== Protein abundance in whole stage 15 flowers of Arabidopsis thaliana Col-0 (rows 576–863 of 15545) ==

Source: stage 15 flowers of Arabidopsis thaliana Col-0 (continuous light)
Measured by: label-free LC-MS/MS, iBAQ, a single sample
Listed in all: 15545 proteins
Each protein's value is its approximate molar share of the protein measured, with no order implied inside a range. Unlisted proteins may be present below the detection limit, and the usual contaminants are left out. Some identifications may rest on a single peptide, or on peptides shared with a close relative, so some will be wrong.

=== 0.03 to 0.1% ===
Serine--glyoxylate aminotransferase (AGT1) [Q56YA5]; Delta-1-pyrroline-5-carboxylate dehydrogenase 12A1, mitochondrial (ALDH12A1) [Q8VZC3]; Metacaspase-4 (AMC4) [O64517]; Annexin D2 (ANN2) [Q9XEE2]; Aspartyl protease family protein 2 (APF2) [Q9LNJ3]; Aspartate aminotransferase, cytoplasmic isozyme 1 (ASP2) [P46645]; Lactoylglutathione lyase (At1g08110) [Q8H0V3]; 1-aminocyclopropane-1-carboxylate oxidase 3 (At1g12010) [O65378]; Nodulin-related protein 2 (At1g13930) [Q9XI93]; 3-oxoacyl-[acyl-carrier-protein] reductase, chloroplastic (At1g24360) [P33207]; GDSL esterase/lipase At1g29670 (At1g29670) [Q9C7N4]; ATP synthase subunit epsilon, mitochondrial (At1g51650) [Q96253]; GDSL esterase/lipase At1g54020 (At1g54020) [Q9C5N8]; (thale cress) hypothetical protein (At1g56580) [AT1G56580]; AT1G70770; At1g75300 (At1g75300) [AT1G75300].
NADH dehydrogenase [ubiquinone] 1 alpha subcomplex subunit 9, mitochondrial (At2g20360) [Q9SK66]; Pyruvate kinase (At2g36580) [AT2G36580]; Dienelactone hydrolase domain-containing protein (At3g23600) [AT3G23600]; AT3G53990; 2-oxoglutarate dehydrogenase, E1 subunit-like protein (At3g55410) [AT3G55410]; Proline--tRNA ligase, cytoplasmic (At3g62120) [Q9M1R2]; (thale cress) hypothetical protein (At4g24130) [AT4G24130]; Uncharacterized protein At4g31340 (At4g31340) [AT4G31340]; Coatomer subunit delta (At5g05010) [Q93Y22]; Aspartyl protease family protein At5g10770 (At5g10770) [Q8S9J6]; Probable alpha-mannosidase At5g13980 (At5g13980) [Q8LPJ3]; AT5G15140; Copper transport protein ATX1 (ATX1) [Q94BT9]; UDP-D-apiose/UDP-D-xylose synthase 2 (AXS2) [Q9SGE0]; Protein BTR1 (BTR1) [Q9LZ82]; Biotin carboxylase, chloroplastic (CAC2) [O04983].
Calmodulin-6 (CAM6) [Q03509]; Calcium sensing receptor, chloroplastic (CAS) [Q9FN48]; Catalase-1 (CAT1) [Q96528]; Caffeoyl-CoA O-methyltransferase 1 (CCOAOMT1) [O49499]; T-complex protein 1 subunit delta (CCT4) [Q9LV21]; T-complex protein 1 subunit eta (CCT7) [Q9SF16]; Probable pectin methylesterase CGR2 (CGR2) [Q9M2Y6]; Clathrin light chain 2 (CLC2) [O04209]; Dehydrin COR47 (COR47) [P31168]; Cystine lyase CORI3 (CORI3) [Q9SUR6]; Cytochrome c oxidase subunit 5b-1, mitochondrial (COX5B-1) [Q9LW15]; Cold shock domain-containing protein 4 (CSP4) [Q38896]; Cytochrome c1 1, heme protein, mitochondrial (CYC1-1) [Q9LK29]; Peptidyl-prolyl cis-trans isomerase CYP19-3 (CYP19-3) [Q38867]; Bifunctional L-3-cyanoalanine synthase/cysteine synthase C1, mitochondrial (CYSC1) [Q9S757]; Expansin-A11 (EXPA11) [Q9LNU3].
Naringenin,2-oxoglutarate 3-dioxygenase (F3H) [Q9S818]; Ferredoxin-3, chloroplastic (FD3) [Q9ZQG8]; Peptidyl-prolyl cis-trans isomerase FKBP62 (FKBP62) [Q38931]; Fasciclin-like arabinogalactan protein 7 (FLA7) [Q9SJ81]; Gamma carbonic anhydrase-like 1, mitochondrial (GAMMACAL1) [Q9FMV1]; Gamma-glutamyl hydrolase 2 (GGH2) [O65355]; 14-3-3-like protein GF14 omega (GRF2) [Q01525]; Histone deacetylase HDT3 (HDT3) [Q9LZR5]; Heat shock 70 kDa protein 10, mitochondrial (HSP70-10) [Q9LDZ0]; Isocitrate dehydrogenase [NAD] catalytic subunit 5, mitochondrial (IDH5) [Q945K7]; Long chain acyl-CoA synthetase 1 (LACS1) [O22898]; Long chain acyl-CoA synthetase 4 (LACS4) [Q9T0A0]; Chlorophyll a-b binding protein 4, chloroplastic (LHCA4) [P27521]; Leucine-rich repeat extensin-like protein 4 (LRX4) [Q9LHF1]; Dihydrolipoyllysine-residue acetyltransferase component 4 of pyruvate dehydrogenase complex, chloroplastic (LTA2) [Q9SQI8]; Peroxisomal fatty acid beta-oxidation multifunctional protein MFP2 (MFP2) [Q9ZPI5].
Probable steroid-binding protein 3 (MP3) [Q9SK39]; Nucleosome assembly protein 1;2 (NAP1;2) [Q9ZUP3]; NOP56 [AT1G56110]; NAP1-related protein 1 (NRP1) [Q9CA59]; Cysteine synthase, chloroplastic/chromoplastic (OASB) [P47999]; Proteasome subunit alpha type-6-B (PAA2) [O81147]; Proteasome subunit alpha type-4-A (PAC1) [O81148]; Proteasome subunit beta type-5-A (PBE1) [O23717]; Protein disulfide isomerase-like 1-2 (PDIL1-2) [Q9SRG3]; Aquaporin PIP2-1 (PIP2-1) [P43286]; Aquaporin PIP2-2 (PIP2-2) [P43287]; Plastidial pyruvate kinase 2 (PKP2) [Q9FLW9]; Photosynthetic NDH subunit of lumenal location 5, chloroplastic (PNSL5) [Q9ASS6]; Photosystem I reaction center subunit psaK, chloroplastic (PSAK) [Q9SUI5]; Oxygen-evolving enhancer protein 3-2, chloroplastic (PSBQ2) [Q41932]; Ras-related protein RABH1b (RABH1B) [O80501].
Small ribosomal subunit protein RACK1x (RACK1C) [Q9LV28]; Glycine-rich RNA-binding protein 8 (RBG8) [Q03251]; Polyadenylate-binding protein RBP45B (RBP45B) [Q9SAB3]; Probable cysteine protease RD21B (RD21B) [Q9FMH8]; Probable UDP-arabinopyranose mutase 5 (RGP5) [Q9FFD2]; Trifunctional UDP-glucose 4,6-dehydratase/UDP-4-keto-6-deoxy-D-glucose 3,5-epimerase/UDP-4-keto-L-rhamnose-reductase RHM2 (RHM2) [Q9LPG6]; Ribulose-5-phosphate-3-epimerase, chloroplastic (RPE) [Q9SAU2]; Large ribosomal subunit protein uL1c (RPL1) [Q9LY66]; Large ribosomal subunit protein uL13y (RPL13AB) [Q9LRX8]; Large ribosomal subunit protein uL2cz/uL2cy (rpl2-A) [P56791]; Large ribosomal subunit protein eL34z (RPL34A) [Q42351]; Large ribosomal subunit protein eL36z (RPL36A) [O80929]; Large ribosomal subunit protein eL37x (RPL37C) [Q8LEM8]; Large ribosomal subunit protein uL18y (RPL5B) [P49227]; 26S proteasome non-ATPase regulatory subunit 1 homolog A (RPN2A) [O48844]; Small ribosomal subunit protein eS10y (RPS10B) [Q9FFS8].
Small ribosomal subunit protein uS10y (RPS20B) [Q9STY6]; Small ribosomal subunit protein eS1z (RPS3AA) [Q9CAV0]; 26S proteasome regulatory subunit 6B homolog (RPT3) [Q9SEI4]; Reticulon-like protein B2 (RTNLB2) [Q9SUT9]; Adenosylhomocysteinase 2 (SAHH2) [Q9LK36]; Subtilisin-like protease SBT3.13 (SBT3.13) [Q8GUK4]; Sterol carrier protein 2 (SCP2) [Q9FMN0]; S-formylglutathione hydrolase (SFGH) [Q8LAS8]; Probable sucrose-phosphatase 2 (SPP2) [Q9SJ66]; Protein STRICTOSIDINE SYNTHASE-LIKE 12 (SSL12) [P94111]; Eukaryotic translation initiation factor 3 subunit B (TIF3B1) [Q9C5Z1]; Temperature-induced lipocalin-1 (TIL) [Q9FGT8]; Transmembrane 9 superfamily member 12 (TMN12) [F4JRE0]; Ribonuclease TUDOR 1 (TSN1) [Q8VZG7]; Tubulin beta-6 chain (TUBB6) [P29514]; Cytochrome b-c1 complex subunit Rieske-1, mitochondrial (UCR1-1) [Q94JS0].
Cytochrome b-c1 complex subunit 8-2, mitochondrial (UCRQ-2) [Q9FLB7]; UDP-glucose 6-dehydrogenase 3 (UGD3) [Q9LF33]; Bifunctional UDP-glucose 4-epimerase and UDP-xylose 4-epimerase 1 (UGE1) [Q42605]; UNE15 [AT4G13560]; V-type proton ATPase subunit G1 (VHA-G1) [O82628]; Probable xyloglucan endotransglucosylase/hydrolase protein 7 (XTH7) [Q8LER3].

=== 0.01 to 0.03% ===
ATP-citrate synthase alpha chain protein 1 (ACLA-1) [Q9SGY2]; Peroxisomal acyl-coenzyme A oxidase 1 (ACX1) [O65202]; Acyl-coenzyme A oxidase 4, peroxisomal (ACX4) [Q96329]; Actin-depolymerizing factor 2 (ADF2) [Q39251]; Adenosine kinase 2 (ADK2) [Q9LZG0]; Thiol protease aleurain (ALEU) [Q8H166]; L-ascorbate peroxidase 3 (APX3) [Q42564]; Protein ASPARTIC PROTEASE IN GUARD CELL 1 (ASPG1) [Q9LS40]; Thioredoxin M1, chloroplastic (At1g03680) [O48737]; Histone H1.1 (At1g06760) [P26568]; AT1G07750 protein (At1g07750) [AT1G07750]; At1g10590/F20B24_1 (At1g10590) [AT1G10590]; Semialdehyde dehydrogenase family protein (At1g14810) [AT1G14810]; Bet v I/Major latex protein domain-containing protein (At1g14940) [AT1G14940]; Probable histone H2A.1 (At1g51060) [Q9C681]; Coatomer subunit beta'-2 (At1g52360) [Q9C827]; UPF0603 protein At1g54780, chloroplastic (At1g54780) [Q9ZVL6]; Phosphoglycerate kinase 2, chloroplastic (At1g56190) [P50318].
Probable aldo-keto reductase 4 (At1g60710) [Q93ZN2]; Coatomer subunit alpha-1 (At1g62020) [Q94A40]; Isoflavone reductase homolog P3 (At1g75280) [P52577]; Pectinesterase, putative (At1g76160) [AT1G76160]; Eukaryotic translation initiation factor 4C (At2g04520) [AT2G04520]; Clathrin light chain 1 (At2g20760) [Q9SKU1]; Uncharacterized protein At2g37660, chloroplastic (At2g37660) [O80934]; Probable NADH dehydrogenase [ubiquinone] 1 alpha subcomplex subunit 12 (At3g03100) [Q9M9M9]; Probable pectate lyase 8 (At3g07010) [Q9M8Z8]; Transmembrane emp24 domain-containing protein p24beta2 (At3g07680) [Q9S7M9]; Dihydrolipoyllysine-residue acetyltransferase component 2 of pyruvate dehydrogenase complex, mitochondrial (At3g13930) [Q8RWN9]; Malate dehydrogenase 2, mitochondrial (At3g15020) [Q9LKA3]; NAD(P)-binding Rossmann-fold superfamily protein (At3g20790) [AT3G20790]; Transmembrane emp24 domain-containing protein p24beta3 (At3g22845) [Q9LIL4]; AT3G52500; Pollen-specific protein-like At4g18596 (At4g18596) [Q6NMJ2]; GDSL esterase/lipase At4g18970 (At4g18970) [Q93YW8]; (thale cress) hypothetical protein (At4g21620) [AT4G21620].
FAM10 family protein At4g22670 (At4g22670) [Q93YR3]; glucose-6-phosphate 1-epimerase (At4g25900) [AT4G25900]; Uncharacterized protein At4g28440 (At4g28440) [O49453]; Alkaline-phosphatase-like family protein (At4g29680) [AT4G29680]; Uncharacterized protein (At4g29700) [AT4G29700]; N-acyl-aliphatic-L-amino acid amidohydrolase (At4g38220) [AT4G38220]; Probable histone H2A.4 (At5g02560) [Q9LZ46]; 3-hydroxyacyl-[acyl-carrier-protein] dehydratase (At5g10160) [AT5G10160]; NADH dehydrogenase [ubiquinone] iron-sulfur protein 7, mitochondrial (At5g11770) [Q42577]; Putative 4-hydroxy-4-methyl-2-oxoglutarate aldolase 2 (At5g16450) [Q9FFE0]; NAD-dependent epimerase/dehydratase domain-containing protein (At5g19440) [AT5G19440]; Membrane lipoprotein (At5g26717) [AT5G26717]; Glucan endo-1,3-beta-glucosidase 10 (At5g42100) [Q9FHX5]; Dihydrolipoyllysine-residue succinyltransferase component of 2-oxoglutarate dehydrogenase complex 1, mitochondrial (At5g55070) [Q9FLQ4]; Malate dehydrogenase [NADP], chloroplastic (At5g58330) [Q8H1E2]; Probable histone H2A.7 (At5g59870) [Q9FJE8]; AT5G62350; ATP synthase gamma chain 1, chloroplastic (ATPC1) [Q01908].
Acid beta-fructofuranosidase 4, vacuolar (BFRUCT4) [Q39041]; Beta-galactosidase 8 (BGAL8) [Q9SCV4]; Beta-glucosidase 44 (BGLU44) [Q9LV33]; Beta-D-xylosidase 4 (BXL4) [Q9FLG1]; T-complex protein 1 subunit beta (CCT2) [Q940P8]; Protein ECERIFERUM 2 (CER2) [Q39048]; Chalcone--flavanone isomerase 1 (CHI1) [P41088]; Chalcone synthase (CHS) [P13114]; NADH dehydrogenase [ubiquinone] 1 beta subcomplex subunit 9 (CIB22) [Q945M1]; Cytochrome c oxidase subunit 5b-2, mitochondrial (COX5B-2) [Q9SSB8]; Coproporphyrinogen-III oxidase 1, chloroplastic (CPX1) [Q9LR75]; Citrate synthase 4, mitochondrial (CSY4) [P20115]; 3-ketoacyl-CoA synthase 6 (CUT1) [Q9XF43]; Cysteine proteinase inhibitor 1 (CYS1) [Q945Q1]; Fructose-bisphosphate aldolase 1, chloroplastic (FBA1) [Q9SJU4]; Fructose-bisphosphate aldolase 4, cytosolic (FBA4) [F4KGQ0]; Ferritin-4, chloroplastic (FER4) [Q9S756]; NADH dehydrogenase [ubiquinone] iron-sulfur protein 4, mitochondrial (FRO1) [Q9FJW4].
Galactokinase (GAL1) [Q9SEE5]; Gamma carbonic anhydrase 1, mitochondrial (GAMMACA1) [Q9FWR5]; Gamma carbonic anhydrase 3, mitochondrial (GAMMACA3) [Q94AU7]; Glyceraldehyde-3-phosphate dehydrogenase GAPA2, chloroplastic (GAPA2) [Q9LPW0]; Germin-like protein subfamily 2 member 1 (GLP4) [P94014]; Ferredoxin-dependent glutamate synthase 1, chloroplastic/mitochondrial (GLU1) [Q9ZNZ7]; Glyoxylate/succinic semialdehyde reductase 1 (GLYR1) [Q9LSV0]; 14-3-3-like protein GF14 chi (GRF1) [P42643]; Monothiol glutaredoxin-S12, chloroplastic (GRXS12) [Q8LBS4]; Stress-response A/B barrel domain-containing protein HS1 (HS1) [Q9LUV2]; Heat shock 70 kDa protein 3 (HSP70-3) [O65719]; Heat shock 70 kDa protein 9, mitochondrial (HSP70-9) [Q8GUM2]; Protein HOTHEAD (HTH) [Q9S746]; 3-isopropylmalate dehydratase large subunit, chloroplastic (IIL1) [Q94AR8]; IAA-amino acid hydrolase ILR1-like 4 (ILL4) [O04373]; Probable voltage-gated potassium channel subunit beta (KAB1) [O23016]; Very-long-chain 3-oxoacyl-CoA reductase 1 (KCR1) [Q8L9C4]; Long chain acyl-CoA synthetase 9, chloroplastic (LACS9) [Q9CAP8].
Ferredoxin--NADP reductase, leaf isozyme 2, chloroplastic (LFNR2) [Q8W493]; Chlorophyll a-b binding protein 2.2, chloroplastic (LHCB2.2) [Q9S7J7]; Dihydrolipoyl dehydrogenase 2, chloroplastic (LPD2) [F4JLP5]; LysM domain-containing GPI-anchored protein 1 (LYM1) [Q93ZH0]; Diaminopimelate decarboxylase 2, chloroplastic (LYSA2) [Q94A94]; Methyl-CpG-binding domain-containing protein 10 (MBD10) [Q9XI36]; Monodehydroascorbate reductase 2 (MDAR2) [Q93WJ8]; 5-methyltetrahydropteroyltriglutamate--homocysteine methyltransferase 2 (MS2) [Q9SRV5]; Membrane steroid-binding protein 1 (MSBP1) [Q9XFM6]; GDP-mannose 4,6 dehydratase 2 (MUR1) [P93031]; NADH dehydrogenase [ubiquinone] iron-sulfur protein 2 (NAD7) [P93306]; NADP-dependent malic enzyme 2 (NADP-ME2) [Q9LYG3]; Probable nucleolar protein 5-2 (NOP5-2) [Q9MAB3]; Nuclear transport factor 2A (NTF2A) [Q9FZK4]; Outer envelope pore protein 16-1, chloroplastic (OEP161) [Q9ZV24]; Outer envelope pore protein 16-3, chloroplastic/mitochondrial (OEP163) [O48528]; Patellin-1 (PATL1) [Q56WK6]; Phosphoenolpyruvate carboxykinase (ATP) 2 (PCK2) [B5X574].
PLASMODESMATA CALLOSE-BINDING PROTEIN 1 (PDCB1) [Q9FNQ2]; Protein disulfide-isomerase 2-3 (PDIL2-3) [O48773]; Peroxidase 34 (PER34) [Q9SMU8]; Phytyl ester synthase 1, chloroplastic (PES1) [Q9ZVN2]; Cytochrome b6-f complex subunit 4 (petD) [P56774]; Pyrophosphate--fructose 6-phosphate 1-phosphotransferase subunit beta 1 (PFP-BETA1) [Q8W4M5]; Prohibitin-3, mitochondrial (PHB3) [O04331]; Plastidial pyruvate kinase 1, chloroplastic (PKP1) [Q9LIK0]; PLAT domain-containing protein 2 (PLAT2) [Q9SIE7]; Malate dehydrogenase 1, peroxisomal (PMDH1) [O82399]; Pectinesterase 5 (PME5) [Q5MFV8]; Soluble inorganic pyrophosphatase 3 (PPA3) [O82793]; Proton pump-interactor 1 (PPI1) [O23144]; Photosystem I reaction center subunit IV A, chloroplastic (PSAE1) [Q9S831]; Photosystem II reaction center PSB28 protein, chloroplastic (PSB28) [Q8W0Y8]; Oxygen-evolving enhancer protein 1-2, chloroplastic (PSBO2) [Q9S841]; Small ribosomal subunit protein cS22 (PSRP2) [Q8VYM4]; Mitochondrial uncoupling protein 1 (PUMP1) [O81845].
Dihydropyrimidine dehydrogenase (NADP(+)), chloroplastic (PYD1) [Q9LVI9]; Cytochrome b-c1 complex subunit 6-1, mitochondrial (QCR6-1) [Q0WWE3]; Cytochrome b-c1 complex subunit 9, mitochondrial (QCR9) [Q9LXJ2]; Ras-related protein RABB1c (RABB1C) [P92963]; Ras-related protein RABD2b (RABD2B) [Q9FPJ4]; Ras-related protein RABE1c (RABE1C) [P28186]; Probable UDP-arabinopyranose mutase 4 (RGP4) [Q9LUE6]; Probable ribose-5-phosphate isomerase 3, chloroplastic (RPI3) [Q9S726]; Large ribosomal subunit protein bL12cx (RPL12C) [P36212]; Large ribosomal subunit protein eL24y (RPL24B) [P38666]; Large ribosomal subunit protein eL27x (RPL27C) [P51419]; Large ribosomal subunit protein bL31c (RPL31) [Q9FWS4]; Large ribosomal subunit protein uL3c (RPL3A) [Q9SKX4]; Large ribosomal subunit protein uL4z (RPL4A) [Q9SF40]; Large ribosomal subunit protein uL6c (RPL6) [O23049]; Large ribosomal subunit protein uL30x (RPL7C) [P60039]; 26S proteasome non-ATPase regulatory subunit 4 homolog (RPN10) [P55034]; Small ribosomal subunit protein eS12y (RPS12C) [Q9SKZ3].
Small ribosomal subunit protein uS9x (RPS16C) [Q42340]; Small ribosomal subunit protein uS3c (rps3) [P56798]; Small COPII coat GTPase SAR1A (SAR1A) [O04834]; Subtilisin-like protease SBT1.8 (SBT1.8) [Q9ZUF6]; Serine carboxypeptidase-like 49 (SCPL49) [P32826]; Succinate dehydrogenase subunit 5, mitochondrial (SDH5) [Q9SX77]; Protein transport protein SEC13 homolog B (SEC13B) [O64740]; Assimilatory sulfite reductase (ferredoxin), chloroplastic (SIR) [Q9LZ66]; sks4 [AT4G22010]; S-protein homolog 15 (SPH15) [Q9FLY6]; Serine/arginine-rich-splicing factor SR34 (SR34) [O22315]; 3-isopropylmalate dehydratase small subunit 1 (SSU1) [Q9ZW85]; Asparagine--tRNA ligase, cytoplasmic 1 (SYNC1) [Q9SW96]; Threonine--tRNA ligase, mitochondrial 1 (THRRS) [O04630]; Transmembrane 9 superfamily member 9 (TMN9) [Q9C5N2]; Triose phosphate/phosphate translocator TPT, chloroplastic (TPT) [Q9ZSR7]; Ubiquitin-activating enzyme E1 1 (UBA1) [P93028]; Ubiquitin-conjugating enzyme E2 36 (UBC36) [Q9FZ48].
Oligouridylate-binding protein 1C (UBP1C) [Q9LJH8]; Ubiquitin-conjugating enzyme E2 variant 1C (UEV1C) [Q9SJ44]; UTP--glucose-1-phosphate uridylyltransferase 2 (UGP2) [Q9M9P3]; Flavonol-3-O-rhamnosyltransferase (UGT78D1) [Q9S9P6]; UDP-glucuronic acid decarboxylase 2 (UXS2) [Q9LZI2]; Probable pectinesterase/pectinesterase inhibitor VGDH2 (VGDH2) [Q5MFV6]; V-type proton ATPase subunit a3 (VHA-a3) [Q8W4S4]; V-type proton ATPase subunit C (VHA-C) [Q9SDS7].